## Metabolite changes after Pkm2 deletion in mouse embryonic fibroblasts

Immortalized mouse embryonic fibroblasts carrying a floxed Pkm2 allele and a tamoxifen-activated Cre recombinase were treated with 4-hydroxytamoxifen for 8-10 days to delete Pkm2. They are compared with the same cells with the allele intact. Pkm2 encodes the M2 isoform of pyruvate kinase, the final enzyme of glycolysis; its loss can shift expression toward the alternatively spliced M1 isoform.

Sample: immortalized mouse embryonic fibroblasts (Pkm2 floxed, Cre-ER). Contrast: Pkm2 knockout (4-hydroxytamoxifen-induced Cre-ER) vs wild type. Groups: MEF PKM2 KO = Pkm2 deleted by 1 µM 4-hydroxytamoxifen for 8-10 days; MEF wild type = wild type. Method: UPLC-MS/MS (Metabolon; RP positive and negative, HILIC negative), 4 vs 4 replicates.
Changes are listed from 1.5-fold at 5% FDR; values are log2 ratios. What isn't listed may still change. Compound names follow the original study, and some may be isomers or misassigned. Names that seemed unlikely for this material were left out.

Of 528 compounds tested, 64 were higher and 92 lower in “MEF PKM2 KO” than in “MEF wild type”.

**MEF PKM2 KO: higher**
• alpha-Tocopherol — +2.6, q=0.0003
• N-Acetylaspartic acid — +2.0, q=0.02
• Phe-Gly — +1.9, q=1e-06
• Ala-Leu — +1.8, q=4e-06
• Leu-Gln (tentative) — +1.8, q=2e-05
• Leu-Gly — +1.7, q=5e-06
• 1-Methylnicotinamide — +1.7, q=9e-07
• Gly-Ile — +1.7, q=5e-05
• Uric acid — +1.7, q=2e-06
• Phe-Ala — +1.7, q=7e-06
• Adenosine 2'-phosphate — +1.6, q=3e-05
• Trp-Gly — +1.6, q=1e-05
• Val-Leu — +1.6, q=0.0002
• Tyr-Gly — +1.6, q=9e-07
• Orotic acid — +1.6, q=0.0001
• Val-Gly — +1.5, q=5e-06
• 6-Phosphogluconic acid — +1.5, q=0.0002
• Pantetheine 4'-phosphate — +1.5, q=0.0002
• gamma-Glu-Val — +1.4, q=2e-06
• gamma-Glu-Leu — +1.4, q=9e-07
• Val-Gln — +1.3, q=4e-06
• Imidazolelactic acid — +1.3, q=1e-06
• Gly-Leu — +1.3, q=2e-06
• gamma-Glu-Ile (tentative) — +1.2, q=5e-06
• 7-Dehydrocholesterol — +1.2, q=0.002
• Thr-Phe — +1.2, q=0.0003
• PG 18:1_18:1 — +1.1, q=3e-05
• gamma-Glu-Thr — +1.1, q=1e-06
• LPG 18:1 (tentative) — +1.1, q=0.02
• LacCer 18:1;O2/16:0 — +1.0, q=2e-06
• N-Acetylmethionine sulfoxide — +1.0, q=2e-05
• Indolelactic acid — +1.0, q=0.0006
• DG 30:1 (tentative) — +1.0, q=2e-06
• Ile-Gly — +0.9, q=0.0001
• N-Acetylglucosamine or N-Acetylgalactosamine — +0.9, q=0.0003
• LPC 24:0 — +0.9, q=2e-05
• 3-Phosphoglyceric acid — +0.9, q=0.0004
• Fructose — +0.9, q=0.002
• gamma-Glu-Gly — +0.9, q=4e-06
• Gly-Val — +0.9, q=9e-06
• Pyruvic acid — +0.9, q=0.0003
• Pyridoxamine — +0.9, q=1e-05
• Bilirubin — +0.9, q=5e-05
• LPS 18:0 (tentative) — +0.9, q=6e-06
• Prostaglandin F2alpha — +0.9, q=0.02
• 4-Hydroxyphenylpyruvic acid — +0.8, q=0.002
• 5-Hydroxyindoleacetic acid — +0.8, q=0.002
• Sphingadienine — +0.8, q=7e-05
• 3-Hydroxyisobutyric acid — +0.8, q=0.0005
• Glyceric acid — +0.8, q=7e-05
• Methylsuccinic acid — +0.8, q=7e-05
• DG 16:1_16:1 (tentative) — +0.8, q=0.007
• N-Oleoyl taurine — +0.8, q=0.01
• Ophthalmic acid — +0.7, q=5e-06
• HexCer 18:1;O2/22:1 (tentative) — +0.7, q=0.0001
• N-Acetylneuraminic acid — +0.7, q=0.03
• Dephospho-CoA — +0.7, q=0.003
• 3-Hydroxyisovaleric acid — +0.7, q=3e-05
• PG 18:0_18:1 — +0.7, q=2e-05
• gamma-Glu-Phe — +0.7, q=0.03
• SPB 16:1;O2 (tentative) — +0.7, q=2e-05
• 3-Methylcytidine — +0.6, q=0.004
• Imidazoleacetic acid — +0.6, q=0.0002
• N-Acetylglucosamine 6-phosphate — +0.6, q=0.001

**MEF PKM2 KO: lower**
• CDP-ethanolamine — -2.6, q=9e-07
• 4-Hydroxyglutamic acid — -2.4, q=0.0007
• CMP-N-acetylneuraminic acid — -2.1, q=0.02
• CAR 16:0;OH — -2.0, q=4e-05
• Hypotaurine — -1.8, q=2e-07
• Threonic acid — -1.6, q=0.002
• CAR 20:4 — -1.6, q=0.0003
• 2-Aminoadipic acid — -1.5, q=0.01
• Taurine — -1.5, q=2e-07
• Palmitoylcholine — -1.5, q=7e-06
• 5-Methyluridine — -1.5, q=0.0002
• CAR 17:0 (tentative) — -1.4, q=5e-06
• Deoxyguanosine — -1.4, q=0.0002
• Guanine — -1.4, q=5e-06
• Cys-Gly — -1.4, q=6e-06
• dTDP — -1.3, q=0.02
• Glutathione — -1.3, q=2e-07
• Glycerol 3-phosphate — -1.3, q=0.0002
• UDP-glucose — -1.3, q=4e-05
• PC 18:0_22:6 — -1.3, q=4e-07
• CAR 18:0 — -1.3, q=2e-05
• UTP — -1.3, q=0.001
• Thymidine — -1.3, q=0.002
• Deoxyinosine — -1.3, q=0.0005
• Succinyladenosine — -1.3, q=0.0005
• CAR 16:0 — -1.3, q=6e-06
• MG 22:6 — -1.3, q=0.005
• DG 18:2_20:4 (tentative) — -1.2, q=0.006
• CAR 14:1 (tentative) — -1.2, q=4e-05
• CDP-choline — -1.2, q=0.0002
• CAR 14:0 — -1.1, q=2e-05
• CAR 18:1 — -1.1, q=5e-06
• UDP-galactose — -1.1, q=9e-05
• C-Glycosyltryptophan — -1.1, q=2e-05
• myo-Inositol — -1.1, q=0.0002
• Pipecolic acid — -1.1, q=0.0008
• Cystathionine — -1.1, q=7e-05
• 4-Hydroxynonenal glutathione — -1.1, q=0.0005
• MG 22:6 (tentative) — -1.1, q=0.004
• PE 16:0_18:0 (tentative) — -1.0, q=0.02
• CAR 18:2 (tentative) — -1.0, q=0.0001
• Glycerophosphoethanolamine — -1.0, q=2e-05
• Deoxyuridine — -1.0, q=0.0001
• Adenylosuccinic acid — -1.0, q=0.001
• Ergothioneine — -1.0, q=5e-06
• CAR 16:1 (tentative) — -1.0, q=7e-06
• 1-Pyrroline-5-carboxylic acid — -1.0, q=1e-05
• MG 20:4 — -1.0, q=0.02
• Putrescine — -1.0, q=3e-05
• 5-Aminovaleric acid betaine — -1.0, q=0.0001
• 3-Methylhistidine — -0.9, q=0.0003
• PC 16:0_22:6 — -0.9, q=9e-07
• Cysteic acid — -0.9, q=0.006
• Glutamic acid — -0.9, q=5e-06
• S-Methylglutathione — -0.9, q=0.0002
• EPA — -0.9, q=0.03
• N-Acetylputrescine — -0.9, q=0.0001
• dTMP — -0.8, q=0.0009
• LPE 18:1 — -0.8, q=0.0006
• CTP — -0.8, q=0.007
• Anandamide — -0.8, q=0.004
• 2'-O-Methyluridine — -0.8, q=0.02
• dADP — -0.8, q=0.01
• Ribitol — -0.8, q=0.0001
• CAR 3:0 — -0.8, q=0.0004
• PI 16:0_20:4 (tentative) — -0.8, q=3e-05
• Arabitol or Xylitol — -0.7, q=0.0004
• Uridine — -0.7, q=7e-05
• LPE 16:0 — -0.7, q=9e-05
• PE 16:0_22:6 (tentative) — -0.7, q=2e-05
• Hypoxanthine — -0.7, q=5e-06
• Prostaglandin E2 — -0.7, q=0.03
• Cer 18:1;O2/16:0;OH — -0.7, q=0.008
• Alanine — -0.7, q=5e-05
• Carboxyethyl-GABA — -0.7, q=0.0006
• Arabonic acid or Xylonic acid — -0.7, q=0.002
• Glycine — -0.7, q=9e-06
• Choline — -0.7, q=2e-05
• UDP-N-acetylglucosamine or UDP-N-acetylgalactosamine — -0.7, q=0.01
• Glycerophosphoinositol (tentative) — -0.7, q=0.004
• NADH — -0.7, q=0.002
• Cysteine — -0.7, q=0.0004
• dCMP — -0.7, q=0.001
• Glutathione disulfide — -0.7, q=0.0002
• CAR 2:0 — -0.6, q=2e-05
• 3-Hydroxydodecanoic acid — -0.6, q=0.02
• Deoxycarnitine — -0.6, q=0.0003
• CAR 6:0 — -0.6, q=0.001
• Xanthosine — -0.6, q=0.03
• UMP — -0.6, q=0.007
• Ribose — -0.6, q=0.006
• UDP — -0.6, q=0.01

Many dipeptides and gamma-glutamyl amino acids are higher after deletion. Long-chain acylcarnitines, pyrimidine nucleotides and deoxynucleosides (UTP, CTP, dTMP, dTDP, thymidine), glutathione, taurine and hypotaurine are lower. The comparison group was not described as receiving 4-hydroxytamoxifen, so some changes could reflect the drug treatment rather than Pkm2 loss.